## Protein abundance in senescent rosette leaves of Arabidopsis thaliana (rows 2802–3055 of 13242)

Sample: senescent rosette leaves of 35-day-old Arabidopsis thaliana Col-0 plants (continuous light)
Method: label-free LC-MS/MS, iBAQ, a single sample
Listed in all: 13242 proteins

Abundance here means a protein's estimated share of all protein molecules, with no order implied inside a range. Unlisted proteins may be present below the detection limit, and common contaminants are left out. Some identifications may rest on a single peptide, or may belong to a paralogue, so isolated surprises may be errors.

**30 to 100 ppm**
{"Gene": "AAO", "Description": "L-ascorbate oxidase"}
{"Gene": "AAP3", "Description": "Amino acid permease 3"}
{"Gene": "ABA2", "Description": "Xanthoxin dehydrogenase"}
{"Gene": "ABCB28", "Description": "ABC transporter B family member 28"}
{"Gene": "ABCI8", "Description": "Iron-sulfur cluster assembly SufBD family protein ABCI8, chloroplastic"}
{"Gene": "ACA4", "Description": "Calcium-transporting ATPase 4, plasma membrane-type"}
{"Gene": "AGD12", "Description": "ADP-ribosylation factor GTPase-activating protein AGD12"}
{"Gene": "AGD9", "Description": "Probable ADP-ribosylation factor GTPase-activating protein AGD9"}
{"Gene": "AHL", "Description": "3',5'-bisphosphate nucleotidase AHL"}
{"Gene": "AL4", "Description": "PHD finger protein ALFIN-LIKE 4"}
{"Gene": "ALA1", "Description": "Phospholipid-transporting ATPase 1"}
{"Gene": "ALY3", "Description": "THO complex subunit 4C"}
{"Gene": "AP17", "Description": "AP-2 complex subunit sigma"}
{"Gene": "APF1", "Description": "Aspartyl protease family protein 1"}
{"Gene": "ARA1", "Description": "L-arabinokinase"}
{"Gene": "ARL8B", "Description": "ADP-ribosylation factor-like protein 8b"}
{"Gene": "ASNAP2", "Description": "Alpha-soluble NSF attachment protein 2"}
{"Gene": "AT14A", "Description": ""}
{"Gene": "At1g03030", "Description": "(thale cress) hypothetical protein"}
{"Gene": "At1g05270", "Description": "(thale cress) hypothetical protein"}
{"Gene": "At1g07080", "Description": "At1g07080/F10K1_15"}
{"Gene": "At1g08370", "Description": "mRNA-decapping enzyme-like protein"}
{"Gene": "At1g11360", "Description": "UspA domain-containing protein"}
{"Gene": "At1g15410", "Description": "Uncharacterized protein At1g15410"}
{"Gene": "At1g19450", "Description": "Sugar transporter ERD6-like 4"}
{"Gene": "At1g27530", "Description": "Ubiquitin-fold modifier-conjugating enzyme 1"}
{"Gene": "At1g28580", "Description": "GDSL esterase/lipase At1g28580"}
{"Gene": "At1g28680", "Description": "(thale cress) hypothetical protein"}
{"Gene": "At1g30910", "Description": "MOSC domain-containing protein"}
{"Gene": "At1g31730", "Description": "AP-4 complex subunit epsilon"}
{"Gene": "At1g43910", "Description": "AAA-ATPase At1g43910"}
{"Gene": "At1g51560", "Description": "CREG-like beta-barrel domain-containing protein"}
{"Gene": "At1g53430", "Description": "Probable LRR receptor-like serine/threonine-protein kinase At1g53430"}
{"Gene": "At1g55090", "Description": "Glutamine-dependent NAD(+) synthetase"}
{"Gene": "At1g62640", "Description": "Beta-ketoacyl-[acyl-carrier-protein] synthase III, chloroplastic"}
{"Gene": "AT1G64370", "Description": ""}
{"Gene": "At1g68680", "Description": "At1g68680"}
{"Gene": "At1g71810", "Description": "Uncharacterized aarF domain-containing protein kinase At1g71810, chloroplastic"}
{"Gene": "At1g71950", "Description": "Inhibitor I9 domain-containing protein"}
{"Gene": "At1g75170", "Description": "Sec14p-like phosphatidylinositol transfer family protein"}
{"Gene": "At1g78150", "Description": "(thale cress) hypothetical protein"}
{"Gene": "At2g01190", "Description": "AT2G01190 protein"}
{"Gene": "At2g02400", "Description": "NAD(P)-binding Rossmann-fold superfamily protein"}
{"Gene": "At2g15320", "Description": "Leucine-rich repeat (LRR) family protein"}
{"Gene": "At2g16940", "Description": "At2g16940"}
{"Gene": "At2g17705", "Description": "MsrB domain-containing protein"}
{"Gene": "At2g25430", "Description": "Putative clathrin assembly protein At2g25430"}
{"Gene": "At2g25950", "Description": "PITH domain protein (DUF1000)"}
{"Gene": "At2g26210", "Description": "Uncharacterized protein At2g26210"}
{"Gene": "At2g29300", "Description": "Tropinone reductase homolog At2g29300"}
{"Gene": "At2g30170", "Description": "Probable protein phosphatase 2C 26"}
{"Gene": "At2g30720", "Description": "Uncharacterized protein At2g30720"}
{"Gene": "At2g30930", "Description": "Expressed protein"}
{"Gene": "At2g35790", "Description": "(thale cress) hypothetical protein"}
{"Gene": "At2g43780", "Description": "At2g43780/F18O19.11"}
{"Gene": "AT2G47960", "Description": ""}
{"Gene": "At3g03070", "Description": "NADH dehydrogenase [ubiquinone] iron-sulfur protein 6, mitochondrial"}
{"Gene": "At3g04780", "Description": "PITH domain-containing protein At3g04780"}
{"Gene": "At3g05900", "Description": "Uncharacterized protein"}
{"Gene": "At3g13800", "Description": "At3g13800"}
{"Gene": "At3g16565", "Description": "Threonyl and alanyl tRNA synthetase second additional domain-containing protein"}
{"Gene": "At3g18410", "Description": "NADH dehydrogenase [ubiquinone] 1 beta subcomplex subunit 10-B"}
{"Gene": "At3g25700", "Description": "Eukaryotic aspartyl protease family protein"}
{"Gene": "At3g30841", "Description": "Metalloenzyme domain-containing protein"}
{"Gene": "At3g59840", "Description": "Allyl alcohol dehydrogenase-like protein"}
{"Gene": "At3g62310", "Description": "Probable pre-mRNA-splicing factor ATP-dependent RNA helicase DEAH2"}
{"Gene": "At3g63000", "Description": "NPL4-like protein 1"}
{"Gene": "At4g00090", "Description": "AT4g00090/F6N15_8"}
{"Gene": "At4g04200", "Description": "Signal peptidase complex subunit 2"}
{"Gene": "At4g18030", "Description": "Probable methyltransferase PMT14"}
{"Gene": "At4g20150", "Description": "Excitatory amino acid transporter"}
{"Gene": "AT4G20760", "Description": ""}
{"Gene": "At4g20930", "Description": "Probable 3-hydroxyisobutyrate dehydrogenase, mitochondrial"}
{"Gene": "At4g21660", "Description": "Spliceosome associated protein-like"}
{"Gene": "At4g23620", "Description": "Ribosomal protein L25/Gln-tRNA synthetase, anti-codon-binding domain-containing protein"}
{"Gene": "At4g26620", "Description": "Sucrase-like protein"}
{"Gene": "At4g32130", "Description": "ER membrane protein complex subunit 7 homolog"}
{"Gene": "At4g36210", "Description": "Transmembrane/coiled-coil protein (DUF726)"}
{"Gene": "At5g03370", "Description": "acylphosphatase"}
{"Gene": "At5g03460", "Description": "(thale cress) hypothetical protein"}
{"Gene": "At5g04710", "Description": "aspartyl aminopeptidase"}
{"Gene": "At5g07340", "Description": "Calnexin homolog 2"}
{"Gene": "At5g07910", "Description": "Leucine-rich repeat (LRR) family protein"}
{"Gene": "At5g11330", "Description": "FAD-binding domain-containing protein"}
{"Gene": "At5g18400", "Description": "Anamorsin homolog"}
{"Gene": "At5g19050", "Description": "Uncharacterized protein"}
{"Gene": "At5g19485", "Description": "Translation initiation factor eIF2B subunit gamma"}
{"Gene": "AT5G25757", "Description": ""}
{"Gene": "At5g28040", "Description": "Probable transcription factor At5g28040"}
{"Gene": "At5g35735", "Description": "Cytochrome b561 and DOMON domain-containing protein At5g35735"}
{"Gene": "AT5G40490", "Description": ""}
{"Gene": "At5g42220", "Description": "AT5g42220/K5J14_2"}
{"Gene": "At5g45160", "Description": "Protein ROOT HAIR DEFECTIVE 3 homolog 2"}
{"Gene": "At5g48370", "Description": "HotDog ACOT-type domain-containing protein"}
{"Gene": "AT5G51410", "Description": ""}
{"Gene": "AT5G54870", "Description": ""}
{"Gene": "At5g57700", "Description": "Sialidase domain-containing protein"}
{"Gene": "AT5G57860", "Description": ""}
{"Gene": "At5g59250", "Description": "D-xylose-proton symporter-like 3, chloroplastic"}
{"Gene": "At5g61970", "Description": "Signal recognition particle subunit SRP68"}
{"Gene": "ATJ13", "Description": "Chaperone protein dnaJ 13"}
{"Gene": "ATS1", "Description": "Glycerol-3-phosphate acyltransferase, chloroplastic"}
{"Gene": "BCA3", "Description": "Beta carbonic anhydrase 3"}
{"Gene": "BGAL1", "Description": "Beta-galactosidase 1"}
{"Gene": "BGAL4", "Description": "Beta-galactosidase 4"}
{"Gene": "BGLU16", "Description": "Beta-glucosidase 16"}
{"Gene": "BSL2", "Description": "Serine/threonine-protein phosphatase BSL2"}
{"Gene": "CAND7", "Description": "Protein CANDIDATE G-PROTEIN COUPLED RECEPTOR 7"}
{"Gene": "CAR11", "Description": "Protein C2-DOMAIN ABA-RELATED 11"}
{"Gene": "CAS1", "Description": "Cycloartenol synthase"}
{"Gene": "CCT6A", "Description": "T-complex protein 1 subunit zeta 1"}
{"Gene": "CDKA-1", "Description": "Cyclin-dependent kinase A-1"}
{"Gene": "CHLD", "Description": "Magnesium-chelatase subunit ChlD, chloroplastic"}
{"Gene": "CHLI1", "Description": "Magnesium-chelatase subunit ChlI-1, chloroplastic"}
{"Gene": "CHMP1B", "Description": "ESCRT-related protein CHMP1B"}
{"Gene": "CKA4", "Description": "Casein kinase II subunit alpha-4, chloroplastic"}
{"Gene": "CML12", "Description": "Calmodulin-like protein 12"}
{"Gene": "CNX3", "Description": "Cyclic pyranopterin monophosphate synthase, mitochondrial"}
{"Gene": "COQ3", "Description": "Ubiquinone biosynthesis O-methyltransferase, mitochondrial"}
{"Gene": "CPK5", "Description": "Calcium-dependent protein kinase 5"}
{"Gene": "CTF2A", "Description": ""}
{"Gene": "CuAOzeta", "Description": "Amine oxidase [copper-containing] zeta, peroxisomal"}
{"Gene": "CURT1D", "Description": "Protein CURVATURE THYLAKOID 1D, chloroplastic"}
{"Gene": "CYP71B23", "Description": "Cytochrome P450 71B23"}
{"Gene": "CYP79F1", "Description": "Dihomomethionine N-hydroxylase"}
{"Gene": "CYSTM8", "Description": "Protein CYSTEINE-RICH TRANSMEMBRANE MODULE 8"}
{"Gene": "DABB1", "Description": "Stress-response A/B barrel domain-containing protein DABB1"}
{"Gene": "DIM", "Description": "Delta(24)-sterol reductase"}
{"Gene": "DRP3B", "Description": "Dynamin-related protein 3B"}
{"Gene": "ECA2", "Description": "Calcium-transporting ATPase 2, endoplasmic reticulum-type"}
{"Gene": "ECH", "Description": "Golgi apparatus membrane protein-like protein ECHIDNA"}
{"Gene": "EDD1", "Description": "Glycine--tRNA ligase, chloroplastic/mitochondrial 2"}
{"Gene": "EDS1", "Description": "Protein EDS1"}
{"Gene": "EIF(ISO)4G1", "Description": "Eukaryotic translation initiation factor isoform 4G-1"}
{"Gene": "EPSIN1", "Description": "Clathrin interactor EPSIN 1"}
{"Gene": "EPSIN2", "Description": "Clathrin interactor EPSIN 2"}
{"Gene": "FC2", "Description": "Ferrochelatase-2, chloroplastic"}
{"Gene": "FER3", "Description": "Ferritin-3, chloroplastic"}
{"Gene": "FKBP19", "Description": "Peptidyl-prolyl cis-trans isomerase FKBP19, chloroplastic"}
{"Gene": "FMOGS-OX3", "Description": "Flavin-containing monooxygenase FMO GS-OX3"}
{"Gene": "FMOGS-OX5", "Description": "Flavin-containing monooxygenase FMO GS-OX5"}
{"Gene": "FPGS1", "Description": "Folylpolyglutamate synthase"}
{"Gene": "FZL", "Description": "Probable transmembrane GTPase FZO-like, chloroplastic"}
{"Gene": "GER1", "Description": "GDP-L-fucose synthase 1"}
{"Gene": "GGP3", "Description": "Gamma-glutamyl peptidase 3"}
{"Gene": "GLCAK1", "Description": "Glucuronokinase 1"}
{"Gene": "GPX8", "Description": "Probable glutathione peroxidase 8"}
{"Gene": "GRXS15", "Description": "Monothiol glutaredoxin-S15, mitochondrial"}
{"Gene": "GSTT1", "Description": "Glutathione S-transferase T1"}
{"Gene": "HEMB1", "Description": "Delta-aminolevulinic acid dehydratase 1, chloroplastic"}
{"Gene": "HEME1", "Description": "Uroporphyrinogen decarboxylase 1, chloroplastic"}
{"Gene": "HHL1", "Description": "Protein HHL1, chloroplastic"}
{"Gene": "HISN1A", "Description": "ATP phosphoribosyltransferase 1, chloroplastic"}
{"Gene": "HIT4", "Description": "Protein HEAT INTOLERANT 4"}
{"Gene": "HST", "Description": "Shikimate O-hydroxycinnamoyltransferase"}
{"Gene": "I-2", "Description": "Protein phosphatase inhibitor 2"}
{"Gene": "ILL2", "Description": "IAA-amino acid hydrolase ILR1-like 2"}
{"Gene": "INVB", "Description": "Probable alkaline/neutral invertase B"}
{"Gene": "IPS3", "Description": "Probable inositol 3-phosphate synthase isozyme 3"}
{"Gene": "ISCA", "Description": "Iron-sulfur assembly protein IscA, chloroplastic"}
{"Gene": "KNAT4", "Description": "Homeobox protein knotted-1-like 4"}
{"Gene": "LA1", "Description": "La protein 1"}
{"Gene": "LCAT1", "Description": "Lecithin-cholesterol acyltransferase-like 1"}
{"Gene": "LHCA6", "Description": "Photosystem I chlorophyll a/b-binding protein 6, chloroplastic"}
{"Gene": "LPCAT1", "Description": "Lysophospholipid acyltransferase 1"}
{"Gene": "LRS1", "Description": ""}
{"Gene": "LSM6A", "Description": "Sm-like protein LSM6A"}
{"Gene": "LUH", "Description": "Transcriptional corepressor LEUNIG_HOMOLOG"}
{"Gene": "MAP65-1", "Description": "65-kDa microtubule-associated protein 1"}
{"Gene": "MKK1", "Description": "Mitogen-activated protein kinase kinase 1"}
{"Gene": "MORF9", "Description": "Multiple organellar RNA editing factor 9, chloroplastic"}
{"Gene": "MUCI21", "Description": "Xylan glycosyltransferase MUCI21"}
{"Gene": "NADP-ME4", "Description": "NADP-dependent malic enzyme 4, chloroplastic"}
{"Gene": "ND1", "Description": "NADH-ubiquinone oxidoreductase chain 1"}
{"Gene": "ndhJ", "Description": "NAD(P)H-quinone oxidoreductase subunit J, chloroplastic"}
{"Gene": "ndhS", "Description": "NAD(P)H-quinone oxidoreductase subunit S, chloroplastic"}
{"Gene": "NTR1", "Description": "Thioredoxin reductase 1, mitochondrial"}
{"Gene": "NUDT20", "Description": "Nudix hydrolase 20, chloroplastic"}
{"Gene": "OEP37", "Description": "Outer envelope pore protein 37, chloroplastic"}
{"Gene": "OEP80", "Description": "Outer envelope protein 80, chloroplastic"}
{"Gene": "P4H1", "Description": "Prolyl 4-hydroxylase 1"}
{"Gene": "PABN1", "Description": "Polyadenylate-binding protein 1"}
{"Gene": "PATROL1", "Description": "Protein unc-13 homolog"}
{"Gene": "PCK1", "Description": "Phosphoenolpyruvate carboxykinase (ATP) 1"}
{"Gene": "PCR11", "Description": "Protein PLANT CADMIUM RESISTANCE 11"}
{"Gene": "PDAT1", "Description": "Phospholipid:diacylglycerol acyltransferase 1"}
{"Gene": "PDIL5-1", "Description": "Protein disulfide-isomerase 5-1"}
{"Gene": "PDLP5", "Description": "Plasmodesmata-located protein 5"}
{"Gene": "PER45", "Description": "Peroxidase 45"}
{"Gene": "PFD2", "Description": "Prefoldin subunit 2"}
{"Gene": "PFK4", "Description": "ATP-dependent 6-phosphofructokinase 4, chloroplastic"}
{"Gene": "PLT5", "Description": "Polyol transporter 5"}
{"Gene": "PME32", "Description": "Probable pectinesterase/pectinesterase inhibitor 32"}
{"Gene": "PME35", "Description": "Probable pectinesterase/pectinesterase inhibitor 35"}
{"Gene": "PMEI12", "Description": "Pectinesterase inhibitor 12"}
{"Gene": "PNP1", "Description": "Polyribonucleotide nucleotidyltransferase 1, chloroplastic"}
{"Gene": "PNSB5", "Description": "Photosynthetic NDH subunit of subcomplex B 5, chloroplastic"}
{"Gene": "PPCS1", "Description": "Phosphopantothenate--cysteine ligase 1"}
{"Gene": "PPH1", "Description": "Protein phosphatase 2C 57"}
{"Gene": "PRA1F4", "Description": "PRA1 family protein F4"}
{"Gene": "PRF3", "Description": "Profilin-3"}
{"Gene": "PRP8A", "Description": "Pre-mRNA-processing-splicing factor 8A"}
{"Gene": "PTEN2A", "Description": "Phosphatidylinositol 3,4,5-trisphosphate 3-phosphatase and protein-tyrosine-phosphatase PTEN2A"}
{"Gene": "PVA22", "Description": "Vesicle-associated protein 2-2"}
{"Gene": "RABA1B", "Description": "Ras-related protein RABA1b"}
{"Gene": "RAD52-1", "Description": "DNA repair RAD52-like protein 1, mitochondrial"}
{"Gene": "RANGAP2", "Description": "RAN GTPase-activating protein 2"}
{"Gene": "RCE1", "Description": "NEDD8-conjugating enzyme Ubc12"}
{"Gene": "RE", "Description": "Protein RETICULATA, chloroplastic"}
{"Gene": "RGLG4", "Description": "E3 ubiquitin-protein ligase RGLG4"}
{"Gene": "RH21", "Description": "DEAD-box ATP-dependent RNA helicase 21"}
{"Gene": "RH3", "Description": "DEAD-box ATP-dependent RNA helicase 3, chloroplastic"}
{"Gene": "RH8", "Description": "DEAD-box ATP-dependent RNA helicase 8"}
{"Gene": "RPL18B", "Description": "Large ribosomal subunit protein eL18y"}
{"Gene": "rpl23-A", "Description": "Large ribosomal subunit protein uL23cz/uL23cy"}
{"Gene": "RPL24", "Description": "Large ribosomal subunit protein uL24c"}
{"Gene": "RPL27", "Description": "Large ribosomal subunit protein bL27c"}
{"Gene": "RPL35AB", "Description": "Large ribosomal subunit protein eL33z"}
{"Gene": "RPL7AA", "Description": "Large ribosomal subunit protein eL8z"}
{"Gene": "RPS15AD", "Description": "Small ribosomal subunit protein uS8x"}
{"Gene": "RPS15D", "Description": "Small ribosomal subunit protein uS19x"}
{"Gene": "RPS21C", "Description": "Small ribosomal subunit protein eS21y"}
{"Gene": "RPS26C", "Description": "Small ribosomal subunit protein eS26x"}
{"Gene": "RPS6A", "Description": "Small ribosomal subunit protein eS6z"}
{"Gene": "RS41", "Description": "Serine/arginine-rich splicing factor RS41"}
{"Gene": "SEC8", "Description": "Exocyst complex component SEC8"}
{"Gene": "SPS2", "Description": "Probable sucrose-phosphate synthase 2"}
{"Gene": "SSL6", "Description": "Protein STRICTOSIDINE SYNTHASE-LIKE 6"}
{"Gene": "SSL9", "Description": "Protein STRICTOSIDINE SYNTHASE-LIKE 9"}
{"Gene": "SUN1", "Description": "SUN domain-containing protein 1"}
{"Gene": "SYP132", "Description": "Syntaxin-132"}
{"Gene": "TED6", "Description": "Protein TRACHEARY ELEMENT DIFFERENTIATION-RELATED 6"}
{"Gene": "TIC214", "Description": "Protein TIC 214"}
{"Gene": "TIM22-2", "Description": "Chloroplastic import inner membrane translocase subunit TIM22-2"}
{"Gene": "TOL9", "Description": "TOM1-like protein 9"}
{"Gene": "TOPP2", "Description": "Serine/threonine-protein phosphatase PP1 isozyme 2"}
{"Gene": "TPLATE", "Description": "Protein TPLATE"}
{"Gene": "TPS5", "Description": "Alpha,alpha-trehalose-phosphate synthase [UDP-forming] 5"}
{"Gene": "TTM1", "Description": "Inorganic pyrophosphatase TTM1"}
{"Gene": "U2A'", "Description": "U2 small nuclear ribonucleoprotein A'"}
{"Gene": "UBA2C", "Description": "UBP1-associated protein 2C"}
{"Gene": "UGD3", "Description": "UDP-glucose 6-dehydrogenase 3"}
{"Gene": "UGT84A2", "Description": "UDP-glycosyltransferase 84A2"}
{"Gene": "UGT86A1", "Description": "UDP-glycosyltransferase 86A1"}
{"Gene": "URH2", "Description": "Probable uridine nucleosidase 2"}
{"Gene": "UROS", "Description": "Uroporphyrinogen-III synthase, chloroplastic"}
{"Gene": "UXS1", "Description": "UDP-glucuronic acid decarboxylase 1"}
{"Gene": "VHA-G2", "Description": "V-type proton ATPase subunit G2"}
{"Gene": "VPS32.2", "Description": "Vacuolar protein sorting-associated protein 32 homolog 2"}
{"Gene": "VTE6", "Description": "Protein VTE6, chloroplastic"}
{"Gene": "WAV2", "Description": "Alpha/beta hydrolase domain-containing protein WAV2"}
{"Gene": "XDH1", "Description": "Xanthine dehydrogenase 1"}
{"Gene": "XTH22", "Description": "Xyloglucan endotransglucosylase/hydrolase protein 22"}
{"Gene": "ZEP", "Description": "Zeaxanthin epoxidase, chloroplastic"}